# Estriol 3-sulfate

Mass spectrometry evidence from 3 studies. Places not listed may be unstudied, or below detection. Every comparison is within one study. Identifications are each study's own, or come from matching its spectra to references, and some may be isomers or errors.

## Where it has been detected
  blood plasma (Homo sapiens)	1 study
  blood serum (Homo sapiens)	1 study
  meconium (Homo sapiens)	1 study